## Metabolites of the bumblebee (Bombus terrestris) worker hindgut, negative-mode LC-MS

Hindguts were dissected from adult Bombus terrestris workers kept for nine days on pollen and plain sucrose solution. These samples include the gut wall, its contents and the resident microbial community. Each sample pooled hindguts from 11–14 bees of one colony and was profiled by untargeted reverse-phase LC-MS/MS in negative mode.

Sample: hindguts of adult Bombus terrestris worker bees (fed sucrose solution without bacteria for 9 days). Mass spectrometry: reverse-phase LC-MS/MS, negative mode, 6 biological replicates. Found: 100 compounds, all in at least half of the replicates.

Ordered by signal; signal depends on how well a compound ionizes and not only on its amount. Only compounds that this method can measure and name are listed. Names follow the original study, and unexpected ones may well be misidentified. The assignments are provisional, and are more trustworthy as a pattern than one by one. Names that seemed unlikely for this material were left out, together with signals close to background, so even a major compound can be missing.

| Rank | Molecule |
| --- | --- |
| 1 | alpha-Linolenic acid |
| 2 | Linoleic acid |
| 3 | Citric acid |
| 4 | Malic acid |
| 5 | Proline |
| 6 | Phosphate |
| 7 | Stearic acid |
| 8 | Trehalose |
| 9 | Glutamine |
| 10 | Histidine |
| 11 | Uric acid |
| 12 | LPE 18:2 |
| 13 | 2-Hydroxyglutaric acid |
| 14 | Succinic acid |
| 15 | Cytidine |
| 16 | Mannitol |
| 17 | LPE 18:3 |
| 18 | Glucose 6-phosphate |
| 19 | Glycerol 3-phosphate |
| 20 | LPE 18:0 |
| 21 | LPG 16:0 |
| 22 | Arabitol |
| 23 | 5-Aminopentanoic acid |
| 24 | Hypoxanthine |
| 25 | 3-Hydroxy-3-methylglutaric acid |
| 26 | 2-Oxobutanoic acid |
| 27 | GABA |
| 28 | Lauric acid |
| 29 | AMP |
| 30 | Lysine |
| 31 | Phosphoethanolamine |
| 32 | Ornithine |
| 33 | UMP |
| 34 | LPI 16:0 |
| 35 | Tyrosine |
| 36 | Desaminotyrosine |
| 37 | Arginine |
| 38 | Citrulline |
| 39 | Asparagine |
| 40 | LPI 18:2 |
| 41 | LPS 18:2 |
| 42 | N-Acetylalanine |
| 43 | LPI 18:0 |
| 44 | LPS 16:0 |
| 45 | Serine |
| 46 | Uracil |
| 47 | LPS 18:0 |
| 48 | Glycerophosphocholine |
| 49 | UDP-N-acetylglucosamine |
| 50 | LPS 18:1 |
| 51 | Fructose |
| 52 | Orotic acid |
| 53 | N-Acetylglucosamine 1-phosphate |
| 54 | LPE 16:1 |
| 55 | Glyceric acid |
| 56 | Deoxycytidine |
| 57 | LPG 18:2 |
| 58 | LPA 18:1 |
| 59 | Indolelactic acid |
| 60 | CMP |
| 61 | Mevalonic acid |
| 62 | 3-Hydroxymyristic acid |
| 63 | Threonine |
| 64 | GMP |
| 65 | UDP-galactose |
| 66 | 2-Aminoadipic acid |
| 67 | 3-Hydroxydecanoic acid |
| 68 | LPG 18:1 |
| 69 | Methionine |
| 70 | UDP-glucuronic acid |
| 71 | LPG 16:1 |
| 72 | LPI 18:1 |
| 73 | Ala-Lys |
| 74 | LPG 18:0 |
| 75 | Guanosine |
| 76 | Phosphoenolpyruvic acid |
| 77 | Ala-Leu |
| 78 | ADP |
| 79 | 2'-Deoxyinosine |
| 80 | dAMP |
| 81 | Ferulic acid |
| 82 | Coenzyme A |
| 83 | LPC 16:0 |
| 84 | FAD |
| 85 | Thr-Leu |
| 86 | LPC 18:1 |
| 87 | UDP |
| 88 | dCMP |
| 89 | Acetyl-CoA |
| 90 | Asp-Phe |
| 91 | FMN |
| 92 | dTMP |
| 93 | S-Adenosylhomocysteine |
| 94 | Pro-Leu |
| 95 | Xanthosine |
| 96 | Ala-Trp |
| 97 | Riboflavin |
| 98 | PC 18:1_18:3 |
| 99 | LPA 16:1 |
| 100 | Deoxyuridine |

Polyunsaturated fatty acids lead the list by a wide margin, with alpha-linolenic acid first and linoleic acid second. Both are typical of the pollen diet. Sugar alcohols such as mannitol and arabitol, and desaminotyrosine, which is usually a microbial product of tyrosine, point to the gut's microbial community.